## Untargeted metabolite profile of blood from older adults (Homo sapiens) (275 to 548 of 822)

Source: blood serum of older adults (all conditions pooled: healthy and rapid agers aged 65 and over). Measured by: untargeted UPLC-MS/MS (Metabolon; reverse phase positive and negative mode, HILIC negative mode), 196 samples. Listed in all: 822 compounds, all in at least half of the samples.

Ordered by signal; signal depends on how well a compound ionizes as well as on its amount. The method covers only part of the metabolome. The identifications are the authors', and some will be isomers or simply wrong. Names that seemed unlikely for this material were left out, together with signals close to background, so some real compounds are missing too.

rank	compound	detected_in
275	3-Hydroxypyridine sulfate	196/196
276	Gluconic acid	196/196
277	FA 19:1	196/196
278	gamma-Glu-Gly	196/196
279	Arabonic acid or Xylonic acid	196/196
280	DG 18:2_22:6 (tentative)	196/196
281	7-Methylguanine	196/196
282	Glucuronic acid	196/196
283	EPA	196/196
284	Perfluorooctanesulfonic acid	196/196
285	DG 34:3 (tentative)	196/196
286	PC 18:2_18:3 (tentative)	193/196
287	Glycerol	196/196
288	Indolelactic acid	196/196
289	DG 18:2_18:3 (tentative)	196/196
290	beta-Cryptoxanthin	196/196
291	PI 16:0_20:4 (tentative)	196/196
292	3,4-Dihydroxybutyric acid	196/196
293	SM 38:0;O2 (tentative)	196/196
294	Hypotaurine	196/196
295	Fumaric acid	196/196
296	4-Pyridoxic acid	196/196
297	CAR 16:1 (tentative)	196/196
298	Pantothenic acid	196/196
299	PE P-18:0/18:1	196/196
300	DG 18:0_20:4 (tentative)	196/196
301	Azelaic acid	188/196
302	CAR 6:0	196/196
303	2-Hydroxystearic acid	196/196
304	3-Hydroxy-3-methylglutaric acid	196/196
305	Sulfolithocholylglycine (tentative)	196/196
306	N-Acetylglucosamine or N-Acetylgalactosamine	196/196
307	Xanthine	196/196
308	Methionine sulfone	196/196
309	Hydroxy-CMPF (tentative)	196/196
310	PE P-16:0/18:2 (tentative)	196/196
311	LPI 20:4 (tentative)	196/196
312	1-Ribosylimidazoleacetic acid (tentative)	196/196
313	LPI 18:0	196/196
314	HexCer 18:2;O2/22:0 (tentative)	196/196
315	SM 18:0;O2/14:0 (tentative)	196/196
316	gamma-Glu-Lys	196/196
317	Dihomo-linolenoylcholine	196/196
318	Glycocholenic acid sulfate (tentative)	196/196
319	1-Methyl-4-imidazoleacetic acid	190/196
320	Phosphocholine	196/196
321	3-Methylhistidine	196/196
322	PE P-16:0/18:1 (tentative)	196/196
323	Serotonin	192/196
324	3-Hydroxy-2-ethylpropionic acid	196/196
325	Docosahexaenoylcholine	196/196
326	Cysteine-glutathione disulfide	196/196
327	5-Methylthioribose	196/196
328	DG 16:1_18:2 (tentative)	196/196
329	Octadecenedioic acid (tentative)	196/196
330	CAR 14:0	196/196
331	Indole-3-carboxaldehyde	196/196
332	SM 18:1;O2/16:0;O	196/196
333	S1P	196/196
334	Mannitol or Sorbitol	196/196
335	PI 16:0_18:1 (tentative)	196/196
336	gamma-Glu-Thr	196/196
337	4-Vinylphenol sulfate	196/196
338	1-Methylnicotinamide	196/196
339	Glycodeoxycholic acid	178/196
340	LacCer 18:1;O2/24:1 (tentative)	196/196
341	Glutarylcarnitine	196/196
342	N-Acetylcarnosine	196/196
343	HexCer 18:1;O2/24:1;OH (tentative)	195/196
344	gamma-Glu-Cit (tentative)	194/196
345	Dihydrouridine	196/196
346	2,3-Dihydroxyisovaleric acid	195/196
347	Sarcosine	192/196
348	CAR 10:0;OH	196/196
349	Cer 40:2;O2 (tentative)	168/196
350	Erythritol	196/196
351	N-Acetylputrescine	196/196
352	2-Oxoarginine (tentative)	196/196
353	Urocanic acid	195/196
354	Mannonic acid (tentative)	196/196
355	Caprylic acid	196/196
356	Gulonic acid (tentative)	191/196
357	LPE P-18:0 (tentative)	196/196
358	N-Acetylneuraminic acid	196/196
359	Indole-3-acetic acid	196/196
360	PI 18:0_18:1 (tentative)	196/196
361	FA 16:2	195/196
362	Hydroxyasparagine	196/196
363	Cysteinylglycine disulfide	196/196
364	4-Guanidinobutanoic acid	191/196
365	N-Acetylaspartic acid	196/196
366	Mead acid	187/196
367	HexCer 18:1;O2/18:0	196/196
368	CAR 4:0;OH	195/196
369	Argininic acid (tentative)	196/196
370	Theophylline	187/196
371	PI 16:0_18:2	196/196
372	N1-Acetylspermidine or N8-Acetylspermidine	196/196
373	2-Oxoglutaramic acid (tentative)	196/196
374	3-Methylxanthine	187/196
375	Fibrinopeptide A (2-15)	196/196
376	3-Methylglutarylcarnitine	196/196
377	FA 14:2 (tentative)	196/196
378	PC P-16:0/16:1 (tentative)	196/196
379	CAR 24:0 (tentative)	196/196
380	Androsterone sulfate	196/196
381	Cer 18:0;O2/16:0	196/196
382	Pregnenetriol disulfate (tentative)	195/196
383	2,3-Dihydroxy-5-methylthio-4-pentenoic acid (tentative)	196/196
384	3-Hydroxybutyrylglycine	194/196
385	Fibrinopeptide B (1-12)	162/196
386	Guaiacol sulfate	196/196
387	LPE P-16:0 (tentative)	196/196
388	gamma-Glu-Leu	196/196
389	5'-Methylthioadenosine	196/196
390	SM 31:1;O2 (tentative)	195/196
391	Hydroxytrimethyllysine (tentative)	196/196
392	SM 38:3;O2 (tentative)	195/196
393	7-Methylxanthine	184/196
394	N-Acetylthreonine	196/196
395	2-Aminoheptanoic acid	196/196
396	1-Pyrroline-5-carboxylic acid	195/196
397	FA 12:1	195/196
398	Cer 18:2;O2/16:0 (tentative)	196/196
399	2-Keto-3-deoxygluconic acid	194/196
400	Biliverdin	196/196
401	Isovaleric acid	196/196
402	LPI 18:2 (tentative)	196/196
403	gamma-Glu-Ser	196/196
404	N2-Acetyl-N6,N6-dimethyllysine	149/196
405	Allantoin	196/196
406	Perfluorooctanoic acid	194/196
407	3-Amino-2-piperidone	196/196
408	N-Acetylasparagine	196/196
409	Quinolinic acid	196/196
410	MG 16:1 (tentative)	195/196
411	Tartronic acid	196/196
412	gamma-Glu-Met	196/196
413	Chenodeoxycholic acid	167/196
414	Ethyl alpha-glucopyranoside	178/196
415	Methyl glucopyranoside	191/196
416	PE 18:1_22:6 (tentative)	188/196
417	4-Hydroxychlorothalonil	192/196
418	Succinylcarnitine	189/196
419	FA 11:1	196/196
420	Glycocholic acid	196/196
421	Glutaric acid	194/196
422	1-Methylinosine	196/196
423	Cys-Gly	196/196
424	HexCer 18:2;O2/23:0 (tentative)	194/196
425	2-Furoylglycine	196/196
426	Homocitrulline	196/196
427	Dimethyl sulfone	196/196
428	Ectoine	191/196
429	FA 10:1 (tentative)	195/196
430	Phosphoethanolamine	194/196
431	4-Hydroxyhippuric acid	196/196
432	Isocitric acid	196/196
433	Indole-3-propionic acid	196/196
434	SM 33:2;O2 (tentative)	196/196
435	Cer 32:1;O2 (tentative)	191/196
436	3-Methoxytyrosine	196/196
437	3-Methylcatechol sulfate	194/196
438	Methyl 4-hydroxybenzoate sulfate	194/196
439	7alpha-Hydroxy-3-oxo-4-cholestenoic acid	196/196
440	DG 14:0_18:1 or DG 16:0_16:1 (tentative)	196/196
441	FA 12:2 (tentative)	196/196
442	PC 16:1_18:3 (tentative)	185/196
443	Pentonic acid (tentative)	187/196
444	3-Hydroxypyridine glucuronide	119/196
445	N2,N2-Dimethylguanosine	196/196
446	Pro-Gly	195/196
447	3-Hydroxyhippuric acid	195/196
448	Benzoic acid	178/196
449	Nicotinamide	194/196
450	Paraxanthine	175/196
451	CAR 6:0;DC	196/196
452	FA 22:1	196/196
453	LPI 18:1	196/196
454	3-Methylglutaconic acid	196/196
455	CAR 20:4	196/196
456	2'-O-Methylcytidine	190/196
457	Galactonic acid	171/196
458	O-Sulfotyrosine	196/196
459	N-Formylmethionine	196/196
460	5-Acetylamino-6-amino-3-methyluracil	171/196
461	Deoxycholic acid	187/196
462	Acetoacetic acid	180/196
463	3-Hydroxyadipic acid (tentative)	187/196
464	Glycodeoxycholic acid 3-sulfate	191/196
465	DG 18:1_18:3 (tentative)	156/196
466	5-Hydroxylysine	195/196
467	N-Acetylproline	169/196
468	N2-Acetyl-N6-methyllysine	190/196
469	Phenylacetylcarnitine	189/196
470	Cer 18:0;O2/18:0 (tentative)	193/196
471	Arabitol or Xylitol	196/196
472	2-Hydroxyphenylacetic acid	137/196
473	LPE P-18:1 (tentative)	196/196
474	Pregnenediol sulfate (tentative)	196/196
475	5alpha-Androstane-3beta,17beta-diol disulfate	192/196
476	gamma-Glu-Ile (tentative)	196/196
477	N5-Acetylornithine	196/196
478	N-Acetylglutamine	196/196
479	LPI 16:0 (tentative)	196/196
480	2-Hydroxydecanoic acid	196/196
481	Caproic acid	195/196
482	CAR 6:0;OH	194/196
483	Picolinic acid	192/196
484	4-Ethylcatechol sulfate	193/196
485	1,7-Dimethyluric acid	191/196
486	Picolinoylglycine	194/196
487	gamma-Glu-Glu	196/196
488	CAR 18:1;DC (tentative)	191/196
489	Methylsuccinic acid	196/196
490	p-Cresol glucuronide (tentative)	191/196
491	CAR 18:3 (tentative)	195/196
492	CAR 22:6 (tentative)	196/196
493	3-Hydroxyisovaleric acid	186/196
494	Cysteinesulfinic acid	196/196
495	CAR 20:1 (tentative)	195/196
496	CAR 18:0;DC (tentative)	196/196
497	Eicosapentaenoylcholine	186/196
498	Epiandrosterone sulfate	193/196
499	Imidazolepropionic acid	194/196
500	Heptanoic acid	196/196
501	Tridecenedioic acid (tentative)	196/196
502	3-Ureidopropionic acid	189/196
503	13-HODE or 9-HODE	196/196
504	CAR 20:3 (tentative)	196/196
505	6-Hydroxyindole sulfate	196/196
506	Adenine	196/196
507	Tiglylcarnitine	195/196
508	Glycerophosphoinositol (tentative)	192/196
509	4-Allylphenol sulfate	196/196
510	gamma-Glu-Phe	196/196
511	3-Methoxycatechol sulfate	191/196
512	DG 32:1 (tentative)	193/196
513	Stearidonic acid	190/196
514	LacCer 18:1;O2/22:0 (tentative)	192/196
515	1-Methylxanthine	189/196
516	Undecanedioic acid	169/196
517	S-Allylcysteine	157/196
518	Glycerol 3-phosphate	196/196
519	MG 22:6	196/196
520	Taurocholenate sulfate (tentative)	196/196
521	gamma-Glu-His	196/196
522	2-Isopropylmalic acid	169/196
523	Phenyllactic acid	196/196
524	2-Aminophenol sulfate	196/196
525	Orotic acid	195/196
526	Taurolithocholic acid 3-sulfate	194/196
527	2-Oxooctanoic acid	196/196
528	Salicyluric acid glucuronide (tentative)	148/196
529	N-Acetylleucine	196/196
530	Imidazoleacetic acid	191/196
531	Cytidine	196/196
532	Suberic acid	149/196
533	PE 18:2_18:2 (tentative)	176/196
534	Dimethylguanidino valeric acid (tentative)	186/196
535	Formiminoglutamic acid	178/196
536	Glycoursodeoxycholic acid	193/196
537	N-Acetyl-1-methylhistidine (tentative)	173/196
538	Sucrose	195/196
539	Cer 18:2;O2/18:0 (tentative)	188/196
540	Thymol sulfate	182/196
541	2-Methylcitric acid or Homocitric acid	187/196
542	4-Ethylphenyl sulfate	196/196
543	3-Hydroxydecanoic acid	196/196
544	Campesterol	183/196
545	16alpha-Hydroxy-DHEA 3-sulfate	190/196
546	Sebacic acid	180/196
547	Guanidinosuccinic acid	177/196
548	2-Oxobutanoic acid	111/196